## Body metabolites of male Drosophila melanogaster across fasting, glucose refeeding and high-sugar diet

Age-matched male flies were kept on standard cornmeal food (about 5% sucrose) or on 30% sucrose food for 7 days. Flies from each diet were fasted for 18–24 h and then given either plain agar or agar with 400 mM glucose for 1 h. Thorax and abdomen were then collected for untargeted LC-MS/MS.

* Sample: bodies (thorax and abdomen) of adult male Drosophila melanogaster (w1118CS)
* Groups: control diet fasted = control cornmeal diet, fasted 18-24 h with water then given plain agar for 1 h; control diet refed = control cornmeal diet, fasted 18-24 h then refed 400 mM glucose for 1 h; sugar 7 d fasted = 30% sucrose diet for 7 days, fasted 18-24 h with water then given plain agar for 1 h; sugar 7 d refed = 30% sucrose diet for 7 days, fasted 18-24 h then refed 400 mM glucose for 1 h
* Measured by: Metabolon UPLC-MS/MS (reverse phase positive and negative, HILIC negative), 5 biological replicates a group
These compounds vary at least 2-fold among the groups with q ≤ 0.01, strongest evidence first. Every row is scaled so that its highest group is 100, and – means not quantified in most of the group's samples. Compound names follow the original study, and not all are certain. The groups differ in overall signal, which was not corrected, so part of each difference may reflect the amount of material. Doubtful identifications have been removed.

Malic acid: control diet fasted = 7, control diet refed = 23, sugar 7 d fasted = 16, sugar 7 d refed = 100; Fumaric acid: control diet fasted = 7, control diet refed = 19, sugar 7 d fasted = 16, sugar 7 d refed = 100; 2-Oxoglutaric acid: control diet fasted = 26, control diet refed = 7, sugar 7 d fasted = 100, sugar 7 d refed = 55; 4-Pyridoxic acid: control diet fasted = 100, control diet refed = 87, sugar 7 d fasted = 30, sugar 7 d refed = 15; Ethylmalonic acid: control diet fasted = 100, control diet refed = 17, sugar 7 d fasted = 74, sugar 7 d refed = 27; Gly-Leu: control diet fasted = 20, control diet refed = 45, sugar 7 d fasted = 77, sugar 7 d refed = 100; Gly-Val: control diet fasted = 17, control diet refed = 41, sugar 7 d fasted = 86, sugar 7 d refed = 100; 2-Hydroxyglutaric acid: control diet fasted = 30, control diet refed = 19, sugar 7 d fasted = 100, sugar 7 d refed = 50; Ribitol: control diet fasted = 61, control diet refed = 100, sugar 7 d fasted = 28, sugar 7 d refed = 12; Methyl glucopyranoside: control diet fasted = 13, control diet refed = 62, sugar 7 d fasted = 99, sugar 7 d refed = 100; FA 14:1: control diet fasted = 15, control diet refed = 23, sugar 7 d fasted = 100, sugar 7 d refed = 65; Pantetheine 4'-phosphate: control diet fasted = 19, control diet refed = 100, sugar 7 d fasted = 48, sugar 7 d refed = 81; 3-Hydroxydecanoic acid: control diet fasted = 38, control diet refed = 16, sugar 7 d fasted = 100, sugar 7 d refed = 37; Gluconic acid: control diet fasted = 14, control diet refed = 100, sugar 7 d fasted = 11, sugar 7 d refed = 7; DG 16:1_18:1: control diet fasted = 18, control diet refed = 28, sugar 7 d fasted = 84, sugar 7 d refed = 100; Glucosamine 6-phosphate: control diet fasted = 19, control diet refed = 72, sugar 7 d fasted = 76, sugar 7 d refed = 100; Xanthosine: control diet fasted = 100, control diet refed = 63, sugar 7 d fasted = 54, sugar 7 d refed = 22; Maltohexaose: control diet fasted = 12, control diet refed = 87, sugar 7 d fasted = 48, sugar 7 d refed = 100; Thioproline: control diet fasted = 22, control diet refed = 100, sugar 7 d fasted = 44, sugar 7 d refed = 67; N-Formylphenylalanine: control diet fasted = 15, control diet refed = 100, sugar 7 d fasted = 27, sugar 7 d refed = 29; Sarcosine: control diet fasted = 19, control diet refed = 41, sugar 7 d fasted = 100, sugar 7 d refed = 63; Myristic acid: control diet fasted = 20, control diet refed = 33, sugar 7 d fasted = 100, sugar 7 d refed = 83; CAR 3:0: control diet fasted = 31, control diet refed = 59, sugar 7 d fasted = 23, sugar 7 d refed = 100; Maltose: control diet fasted = 19, control diet refed = 100, sugar 7 d fasted = 49, sugar 7 d refed = 96; 4-Hydroxybutyric acid: control diet fasted = 16, control diet refed = 57, sugar 7 d fasted = 100, sugar 7 d refed = 55; Betaine: control diet fasted = 27, control diet refed = 22, sugar 7 d fasted = 75, sugar 7 d refed = 100; Lauric acid: control diet fasted = 21, control diet refed = 26, sugar 7 d fasted = 100, sugar 7 d refed = 68; CAR 16:0: control diet fasted = 13, control diet refed = 28, sugar 7 d fasted = 87, sugar 7 d refed = 100.
FA 12:1: control diet fasted = 25, control diet refed = 24, sugar 7 d fasted = 100, sugar 7 d refed = 64; N-Acetylcysteine: control diet fasted = 21, control diet refed = 100, sugar 7 d fasted = 70, sugar 7 d refed = 81; Allantoin: control diet fasted = 100, control diet refed = 58, sugar 7 d fasted = 70, sugar 7 d refed = 22; Mannitol or Sorbitol: control diet fasted = 30, control diet refed = 34, sugar 7 d fasted = 100, sugar 7 d refed = 44; 3-Hydroxyoctanoic acid: control diet fasted = 49, control diet refed = 32, sugar 7 d fasted = 100, sugar 7 d refed = 38; Glutamic acid: control diet fasted = 53, control diet refed = 23, sugar 7 d fasted = 100, sugar 7 d refed = 79; Ribonic acid: control diet fasted = 92, control diet refed = 100, sugar 7 d fasted = 52, sugar 7 d refed = 23; Glycerol: control diet fasted = 26, control diet refed = 45, sugar 7 d fasted = 100, sugar 7 d refed = 69; Cytidine: control diet fasted = 94, control diet refed = 100, sugar 7 d fasted = 20, sugar 7 d refed = 26; Pseudouridine: control diet fasted = 100, control diet refed = 66, sugar 7 d fasted = 71, sugar 7 d refed = 30; Fructose: control diet fasted = 24, control diet refed = 30, sugar 7 d fasted = 91, sugar 7 d refed = 100; Ribulose or Xylulose: control diet fasted = 44, control diet refed = 100, sugar 7 d fasted = 27, sugar 7 d refed = 21; N-Acetylputrescine: control diet fasted = 32, control diet refed = 58, sugar 7 d fasted = 100, sugar 7 d refed = 86; N-Acetylhistamine: control diet fasted = 29, control diet refed = 75, sugar 7 d fasted = 92, sugar 7 d refed = 100; CAR 18:2: control diet fasted = 17, control diet refed = 43, sugar 7 d fasted = 69, sugar 7 d refed = 100; DG 16:0_18:2: control diet fasted = 26, control diet refed = 66, sugar 7 d fasted = 100, sugar 7 d refed = 99; Mannose 6-phosphate: control diet fasted = 22, control diet refed = 60, sugar 7 d fasted = 98, sugar 7 d refed = 100; Imidazolelactic acid: control diet fasted = 94, control diet refed = 100, sugar 7 d fasted = 43, sugar 7 d refed = 26; PE 16:0_18:2: control diet fasted = 36, control diet refed = 68, sugar 7 d fasted = 99, sugar 7 d refed = 100; Maltotriose: control diet fasted = 14, control diet refed = 63, sugar 7 d fasted = 42, sugar 7 d refed = 100; Sedoheptulose: control diet fasted = 31, control diet refed = 87, sugar 7 d fasted = 100, sugar 7 d refed = 96; Glucose 6-phosphate: control diet fasted = 23, control diet refed = 50, sugar 7 d fasted = 77, sugar 7 d refed = 100; Glyceric acid: control diet fasted = 19, control diet refed = 35, sugar 7 d fasted = 62, sugar 7 d refed = 100; MG 18:1: control diet fasted = 27, control diet refed = 47, sugar 7 d fasted = 100, sugar 7 d refed = 69; PC 16:1_18:2: control diet fasted = 31, control diet refed = 54, sugar 7 d fasted = 89, sugar 7 d refed = 100; 3-Hydroxybutyric acid: control diet fasted = 34, control diet refed = 30, sugar 7 d fasted = 100, sugar 7 d refed = 26; Gulonic acid: control diet fasted = 37, control diet refed = 31, sugar 7 d fasted = 100, sugar 7 d refed = 36; Threonic acid: control diet fasted = 38, control diet refed = 62, sugar 7 d fasted = 86, sugar 7 d refed = 100.
Lactic acid: control diet fasted = 31, control diet refed = 100, sugar 7 d fasted = 77, sugar 7 d refed = 65; N-Acetylhistidine: control diet fasted = 97, control diet refed = 100, sugar 7 d fasted = 80, sugar 7 d refed = 39; PC 18:2_18:2: control diet fasted = 31, control diet refed = 56, sugar 7 d fasted = 74, sugar 7 d refed = 100; gamma-Glu-Gly: control diet fasted = 48, control diet refed = 40, sugar 7 d fasted = 100, sugar 7 d refed = 28; PC 16:1_16:1: control diet fasted = 37, control diet refed = 51, sugar 7 d fasted = 90, sugar 7 d refed = 100; PC 16:0_16:1: control diet fasted = 34, control diet refed = 54, sugar 7 d fasted = 98, sugar 7 d refed = 100; Hexanoylglycine: control diet fasted = 44, control diet refed = 41, sugar 7 d fasted = 100, sugar 7 d refed = 37; Ergothioneine: control diet fasted = 79, control diet refed = 100, sugar 7 d fasted = 45, sugar 7 d refed = 32; 2-Hydroxyoctanoic acid: control diet fasted = 36, control diet refed = 34, sugar 7 d fasted = 100, sugar 7 d refed = 65; Kynurenic acid: control diet fasted = 100, control diet refed = 44, sugar 7 d fasted = 50, sugar 7 d refed = 24; Trigonelline: control diet fasted = 20, control diet refed = 28, sugar 7 d fasted = 59, sugar 7 d refed = 100; Sphinganine: control diet fasted = 23, control diet refed = 100, sugar 7 d fasted = 27, sugar 7 d refed = 18; CAR 16:1: control diet fasted = 18, control diet refed = 19, sugar 7 d fasted = 48, sugar 7 d refed = 100; 2-Hydroxyisocaproic acid: control diet fasted = 93, control diet refed = 100, sugar 7 d fasted = 51, sugar 7 d refed = 30; CAR 18:0: control diet fasted = 26, control diet refed = 58, sugar 7 d fasted = 83, sugar 7 d refed = 100; Pyridoxamine: control diet fasted = 100, control diet refed = 84, sugar 7 d fasted = 75, sugar 7 d refed = 35; Ornithine: control diet fasted = 61, control diet refed = 100, sugar 7 d fasted = 32, sugar 7 d refed = 31; Acetyl-CoA: control diet fasted = 46, control diet refed = 100, sugar 7 d fasted = 44, sugar 7 d refed = 33; Dihydrobiopterin: control diet fasted = 48, control diet refed = 31, sugar 7 d fasted = 100, sugar 7 d refed = 65; Suberic acid: control diet fasted = 47, control diet refed = 31, sugar 7 d fasted = 100, sugar 7 d refed = 55; Fructose 6-phosphate: control diet fasted = 31, control diet refed = 76, sugar 7 d fasted = 93, sugar 7 d refed = 100; DG 18:1_18:2: control diet fasted = 34, control diet refed = 75, sugar 7 d fasted = 100, sugar 7 d refed = 97; Lanthionine: control diet fasted = 100, control diet refed = 89, sugar 7 d fasted = 66, sugar 7 d refed = 40; Panose: control diet fasted = 32, control diet refed = 100, sugar 7 d fasted = 45, sugar 7 d refed = 56; LPE 18:1: control diet fasted = 50, control diet refed = 39, sugar 7 d fasted = 100, sugar 7 d refed = 70; N-Acetylasparagine: control diet fasted = 32, control diet refed = 100, sugar 7 d fasted = 77, sugar 7 d refed = 58; N-Acetyltaurine: control diet fasted = 100, control diet refed = 43, sugar 7 d fasted = 90, sugar 7 d refed = 48; Glycerophosphocholine: control diet fasted = 25, control diet refed = 77, sugar 7 d fasted = 80, sugar 7 d refed = 100.
CAR 14:0: control diet fasted = 30, control diet refed = 28, sugar 7 d fasted = 86, sugar 7 d refed = 100; Kojibiose: control diet fasted = 35, control diet refed = 100, sugar 7 d fasted = 42, sugar 7 d refed = 45; PC 18:1_18:2: control diet fasted = 36, control diet refed = 69, sugar 7 d fasted = 92, sugar 7 d refed = 100; N-Acetylaspartic acid: control diet fasted = 27, control diet refed = 25, sugar 7 d fasted = 32, sugar 7 d refed = 100; LPC 18:2: control diet fasted = 38, control diet refed = 39, sugar 7 d fasted = 100, sugar 7 d refed = 79; PS 18:1_18:1: control diet fasted = 37, control diet refed = 80, sugar 7 d fasted = 93, sugar 7 d refed = 100; MG 16:1: control diet fasted = 29, control diet refed = 40, sugar 7 d fasted = 100, sugar 7 d refed = 77; Biopterin: control diet fasted = 64, control diet refed = 38, sugar 7 d fasted = 100, sugar 7 d refed = 67; Dodecanedioic acid: control diet fasted = 47, control diet refed = 41, sugar 7 d fasted = 100, sugar 7 d refed = 41; Thiamine monophosphate: control diet fasted = 88, control diet refed = 100, sugar 7 d fasted = 67, sugar 7 d refed = 43; Phenyllactic acid: control diet fasted = 100, control diet refed = 94, sugar 7 d fasted = 44, sugar 7 d refed = 30; Uric acid: control diet fasted = 100, control diet refed = 68, sugar 7 d fasted = 64, sugar 7 d refed = 41; PC 16:0_16:0: control diet fasted = 37, control diet refed = 59, sugar 7 d fasted = 84, sugar 7 d refed = 100; N-Acetylmethionine: control diet fasted = 44, control diet refed = 33, sugar 7 d fasted = 100, sugar 7 d refed = 71; trans-4-Hydroxyproline: control diet fasted = 100, control diet refed = 71, sugar 7 d fasted = 98, sugar 7 d refed = 48; Isovalerylglycine: control diet fasted = 40, control diet refed = 100, sugar 7 d fasted = 38, sugar 7 d refed = 47; Nicotinic acid: control diet fasted = 95, control diet refed = 100, sugar 7 d fasted = 85, sugar 7 d refed = 47; N-Acetylglucosamine 6-phosphate: control diet fasted = 39, control diet refed = 46, sugar 7 d fasted = 91, sugar 7 d refed = 100; Uracil: control diet fasted = 90, control diet refed = 100, sugar 7 d fasted = 86, sugar 7 d refed = 50; N-Acetylphenylalanine: control diet fasted = 90, control diet refed = 100, sugar 7 d fasted = 79, sugar 7 d refed = 40; Isomaltose: control diet fasted = 47, control diet refed = 100, sugar 7 d fasted = 51, sugar 7 d refed = 58; PE 18:0_18:2: control diet fasted = 36, control diet refed = 58, sugar 7 d fasted = 100, sugar 7 d refed = 97; 4-Hydroxyphenylpyruvic acid: control diet fasted = 38, control diet refed = 95, sugar 7 d fasted = 68, sugar 7 d refed = 100; Pipecolic acid: control diet fasted = 100, control diet refed = 85, sugar 7 d fasted = 68, sugar 7 d refed = 47; Oleoyl ethanolamide: control diet fasted = 100, control diet refed = 51, sugar 7 d fasted = 48, sugar 7 d refed = 53; 3-Aminoisobutyric acid: control diet fasted = 54, control diet refed = 100, sugar 7 d fasted = 56, sugar 7 d refed = 46; LPE 18:2: control diet fasted = 44, control diet refed = 47, sugar 7 d fasted = 100, sugar 7 d refed = 90.

Malic and fumaric acid are higher in refed than in fasted flies on both diets and highest in refed flies after the sugar diet, while 2-oxoglutaric acid peaks in fasted sugar-fed flies. Diacylglycerols, long-chain acylcarnitines and phosphatidylcholines tend to be highest after the sugar diet. Each sample was a fixed number of bodies, so differences in body size or fat content between diets may contribute.